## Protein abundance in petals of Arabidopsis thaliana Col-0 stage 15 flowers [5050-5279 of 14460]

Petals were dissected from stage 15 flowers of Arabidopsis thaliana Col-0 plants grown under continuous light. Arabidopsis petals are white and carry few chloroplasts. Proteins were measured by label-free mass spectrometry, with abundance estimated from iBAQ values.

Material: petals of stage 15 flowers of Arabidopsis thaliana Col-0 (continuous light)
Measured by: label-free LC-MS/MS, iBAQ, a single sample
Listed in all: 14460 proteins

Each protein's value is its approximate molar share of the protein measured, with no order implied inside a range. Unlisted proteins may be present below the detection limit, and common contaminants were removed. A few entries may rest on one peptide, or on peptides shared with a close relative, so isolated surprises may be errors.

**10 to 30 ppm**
Gene name	Name
AAE16	Probable acyl-activating enzyme 16, chloroplastic
AAE2	Isovalerate--CoA ligase AAE2
AAP4	Amino acid permease 4
AHL4	AT-hook motif nuclear-localized protein 4
AK1	Aspartokinase 1, chloroplastic
AKHSDH2	Bifunctional aspartokinase/homoserine dehydrogenase 2, chloroplastic
ALA1	Phospholipid-transporting ATPase 1
AP3M	AP-3 complex subunit mu
ARID3	AT-rich interactive domain-containing protein 3
At1g02190	Protein CER1-like 1
At1g05070	At1g05070/T7A14_6
At1g11090	(thale cress) hypothetical protein
At1g11480	Eukaryotic translation initiation factor-like protein
At1g12070	At1g12070
At1g13190	F3F19.21 protein
At1g14910	Putative clathrin assembly protein At1g14910
At1g15415	F9L1.37
At1g20370	F14O10.3 protein
At1g21000	(thale cress) hypothetical protein
At1g23100	Protein groES
At1g24610	(thale cress) hypothetical protein
At1g25375	Metallo-hydrolase/oxidoreductase superfamily protein
At1g28540	(thale cress) hypothetical protein
At1g29530	At1g29530
At1g30890	Integral membrane HRF1 family protein
At1g32730	Electron carrier/iron ion-binding protein
At1g33780	Electron transporter, putative (DUF179)
At1g43910	AAA-ATPase At1g43910
At1g44960	SNARE associated Golgi protein family
At1g47380	Probable protein phosphatase 2C 12
At1g48200	At1g48200
At1g52780	RING-type E3 ubiquitin transferase
At1g53050	F8L10.9 protein
At1g54020	GDSL esterase/lipase At1g54020
At1g55360	Uncharacterized protein At1g55360
At1g59520	(thale cress) hypothetical protein
At1g65000	At1g65000
At1g65220	W2 domain-containing protein
At1g65670	Cytochrome P450
AT1G70480	
At1g71780	WD repeat protein
At1g74300	Alpha/beta-Hydrolases superfamily protein
At1g75210	Cytosolic IMP-GMP specific 5-nucleotidase, putative
At1g75220	Sugar transporter ERD6-like 6
At1g76200	NADH dehydrogenase [ubiquinone] 1 beta subcomplex subunit 2
At1g77060	Carboxyvinyl-carboxyphosphonate phosphorylmutase, chloroplastic
At1g79390	(thale cress) hypothetical protein
At2g16250	Probable LRR receptor-like serine/threonine-protein kinase At2g16250
At2g17705	MsrB domain-containing protein
At2g19490	DNA repair protein recA homolog 3, mitochondrial
At2g21385	Uncharacterized protein
At2g23370	Cyclin delta-3
At2g25670	(thale cress) hypothetical protein
At2g27930	PLATZ transcription factor family protein
At2g33590	CRL1
At2g43180	Phosphoenolpyruvate carboxylase family protein
At2g44510	Protein BCCIP homolog
At3g01930	Major facilitator superfamily protein
At3g04710	(thale cress) hypothetical protein
At3g05180	GDSL esterase/lipase At3g05180
At3g06040	Ribosomal protein L12/ ATP-dependent Clp protease adaptor protein ClpS family protein
At3g07170	AT3G07170 protein
At3g13845	(thale cress) hypothetical protein
At3g15590	Pentatricopeptide repeat-containing protein At3g15590, mitochondrial
At3g15680	At3g15680
At3g16200	DNA-directed RNA polymerase subunit beta
At3g19000	2-oxoglutarate (2OG) and Fe(II)-dependent oxygenase superfamily protein
At3g27200	At3g27200
At4g01330	non-specific serine/threonine protein kinase
At4g02860	Uncharacterized protein At4g02860
At4g10100	Molybdopterin synthase sulfur carrier subunit
At4g13720	Inosine triphosphate pyrophosphatase
At4g22530	S-adenosyl-L-methionine-dependent methyltransferases superfamily protein
At4g24290	MACPF domain-containing protein At4g24290
At4g26550	Vesicle transport protein
At5g04060	Probable methyltransferase PMT7
At5g05400	Putative disease resistance protein At5g05400
At5g06110	Cell division related protein-like
At5g06480	At5g06480
At5g09270	(thale cress) hypothetical protein
At5g15270	RNA-binding KH domain-containing protein
At5g15870	glucan endo-1,3-beta-D-glucosidase
At5g16060	COX assembly mitochondrial protein
At5g18500	Probable receptor-like protein kinase At5g18500
At5g19630	Alpha/beta-Hydrolases superfamily protein
At5g22480	Zinc finger ZPR1-type domain-containing protein
AT5G38610	
At5g49930	Uncharacterized protein At5g49930
At5g57000	Uncharacterized protein At5g57000
At5g57950	PDZ domain-containing protein
At5g61450	P-loop containing nucleoside triphosphate hydrolases superfamily protein
At5g62290	Chloride conductance regulatory protein ICln
At5g63670	Transcription elongation factor SPT4 homolog 2
At5g67610	Transmembrane protein (DUF2215)
ATHB-5	Homeobox-leucine zipper protein ATHB-5
ATP23	Mitochondrial inner membrane protease ATP23
B'DELTA	Serine/threonine protein phosphatase 2A 55 kDa regulatory subunit B' delta isoform
B'GAMMA	Serine/threonine protein phosphatase 2A 59 kDa regulatory subunit B' gamma isoform
BETAC-AD	Beta-adaptin-like protein C
BRM	ATP-dependent helicase BRM
CALS2	Callose synthase 2
CAR1	Protein C2-DOMAIN ABA-RELATED 1
CBSDUF2	DUF21 domain-containing protein At4g14230
CKL3	Casein kinase 1-like protein 3
CML12	Calmodulin-like protein 12
CNX3	Cyclic pyranopterin monophosphate synthase, mitochondrial
COI1	Coronatine-insensitive protein 1
COX11	Cytochrome c oxidase assembly protein COX11, mitochondrial
CPI1	Cycloeucalenol cycloisomerase
CpNIFS3	Probable L-cysteine desulfhydrase, chloroplastic
CRRSP29	Cysteine-rich repeat secretory protein 29
CSLG3	Cellulose synthase-like protein G3
CSY5	Citrate synthase 5, mitochondrial
CURT1C	Protein CURVATURE THYLAKOID 1C, chloroplastic
CURT1D	Protein CURVATURE THYLAKOID 1D, chloroplastic
CUV	Pre-mRNA-splicing factor ATP-dependent RNA helicase DEAH7
CYP71B26	Cytochrome P450 71B26
CYP71B28	Cytochrome P450 71B28
CYP76C2	Cytochrome P450 76C2
CYSD2	Bifunctional L-3-cyanoalanine synthase/cysteine synthase D2
D6PKL1	Serine/threonine-protein kinase D6PKL1
DCAF1	DDB1- and CUL4-associated factor homolog 1
DDB1B	DNA damage-binding protein 1b
DEGP5	Protease Do-like 5, chloroplastic
DLD	D-lactate dehydrogenase [cytochrome], mitochondrial
EDS1	Protein EDS1
ELD1	Glycosyltransferase-like KOBITO 1
EMB1796	Pentatricopeptide repeat-containing protein At3g49240, mitochondrial
ENODL6	Early nodulin-like protein 6
EXA1	Protein ESSENTIAL FOR POTEXVIRUS ACCUMULATION 1
FC1	Ferrochelatase-1, chloroplastic/mitochondrial
FKBP16-1	Peptidyl-prolyl cis-trans isomerase FKBP16-1, chloroplastic
FKFBP	6-phosphofructo-2-kinase/fructose-2,6-bisphosphatase
FPGS2	Folylpolyglutamate synthase
FTRA2	Ferredoxin-thioredoxin reductase subunit A2, chloroplastic
FTSH10	ATP-dependent zinc metalloprotease FTSH 10, mitochondrial
GFA2	Chaperone protein dnaJ GFA2, mitochondrial
GH3.10	Indole-3-acetic acid-amido synthetase GH3.10
GPAT9	Glycerol-3-phosphate acyltransferase 9
GPX3	Probable glutathione peroxidase 3, mitochondrial
GRIP	Protein GRIP
HISN5A	Imidazoleglycerol-phosphate dehydratase 1, chloroplastic
ICP55	Intermediate cleaving peptidase 55, mitochondrial
JMJ14	Lysine-specific demethylase JMJ14
KIN11	SNF1-related protein kinase catalytic subunit alpha KIN11
KIN4A	Kinesin-like protein KIN-4A
KINUA	Kinesin-like protein KIN-UA
LACS3	Long chain acyl-CoA synthetase 3
LCD	L-cysteine desulfhydrase
LPA2	Protein LPA2
LRR-RLK	Probable leucine-rich repeat receptor-like serine/threonine-protein kinase At3g14840
LRR1	Leucine-rich repeat protein 1
LTPG14	Non-specific lipid transfer protein GPI-anchored 14
MAMYB	Transcription factor MAMYB
MDC12.19	Protein GET4
MED4	Mediator of RNA polymerase II transcription subunit 4
MIP3	Sec1 family domain-containing protein MIP3
MOS2	Protein MOS2
NDT2	Nicotinamide adenine dinucleotide transporter 2, mitochondrial
NET1D	Protein NETWORKED 1D
NPF1.1	Protein NRT1/ PTR FAMILY 1.1
NPF6.2	Protein NRT1/ PTR FAMILY 6.2
NRPB10	DNA-directed RNA polymerases II, IV and V subunit 10
NTL9	Protein NTM1-like 9
OEP21B	Outer envelope pore protein 21B, chloroplastic
OFUT15	O-fucosyltransferase 15
OFUT39	O-fucosyltransferase 39
OTU1	OVARIAN TUMOR DOMAIN-containing deubiquitinating enzyme 1
PAB	Protein IN CHLOROPLAST ATPASE BIOGENESIS, chloroplastic
PAL4	Phenylalanine ammonia-lyase 4
PAT08	Protein S-acyltransferase 8
PDPK2	3-phosphoinositide-dependent protein kinase 2
PEL1	Protein PELOTA 1
PER42	Peroxidase 42
PFK4	ATP-dependent 6-phosphofructokinase 4, chloroplastic
PGR	Protein PGR
PHB4	Prohibitin-4, mitochondrial
PIP2-3	Aquaporin PIP2-3
PIR	Protein PIR
PLA2-DELTA	Phospholipase A2-delta
PLDBETA1	Phospholipase D beta 1
PLDGAMMA1	Phospholipase D gamma 1
PLIM2C	LIM domain-containing protein PLIM2c
PMP22	Peroxisomal membrane protein PMP22
PP2C42	Probable protein phosphatase 2C 42
PPC6-1	Probable protein phosphatase 2C 33
PRA1D	PRA1 family protein D
RABA1D	Ras-related protein RABA1d
RD22	BURP domain protein RD22
REP	Rab escort protein 1
RFC3	Replication factor C subunit 3
RGTB1	Geranylgeranyl transferase type-2 subunit beta 1
RH42	DEAD-box ATP-dependent RNA helicase 42
ROPGAP7	Rho GTPase-activating protein 7
RPA1A	Replication protein A 70 kDa DNA-binding subunit A
RPN2B	26S proteasome non-ATPase regulatory subunit 1 homolog B
RPP8	Disease resistance protein RPP8
RPT6B	26S proteasome regulatory subunit 8 homolog B
RRC1	Protein RRC1
RRP41L	Exosome complex component RRP41-like
RRP46	Exosome complex exonuclease RRP46 homolog
RTNLB6	Reticulon-like protein B6
SBT1.5	Subtilisin-like protease SBT1.5
SCY1	Preprotein translocase subunit SCY1, chloroplastic
SPD1	Protein SEEDLING PLASTID DEVELOPMENT 1
SPPL3	Signal peptide peptidase-like 3
SR	Serine racemase
STIPL1	Septin and tuftelin-interacting protein 1 homolog 1
STKL1	Transcription factor STKL1
SUB1	
SULTR3;1	Sulfate transporter 3.1
SUS3	Sucrose synthase 3
SVP	MADS-box protein SVP
SWI3A	SWI/SNF complex subunit SWI3A
SYCO	Cysteine--tRNA ligase, chloroplastic/mitochondrial
SYN4	Sister chromatid cohesion 1 protein 4
TBL16	Protein trichome birefringence-like 16
TFIIA-S	Transcription initiation factor IIA subunit 2
TPR1	
TPS9	Probable alpha,alpha-trehalose-phosphate synthase [UDP-forming] 9
UBA2B	UBP1-associated protein 2B
UBL5	Ubiquitin-like protein 5
UKL4	Uridine kinase-like protein 4
UPF3	Regulator of nonsense transcripts UPF3
URGT1	UDP-rhamnose/UDP-galactose transporter 1
VPS60-1	Vacuolar protein sorting-associated protein 60.1
VPS9A	Vacuolar protein sorting-associated protein 9A
WAVH2	Probable E3 ubiquitin-protein ligase WAVH2
YCF54	Protein YCF54, chloroplastic
ZOP1	Zinc finger protein ZOP1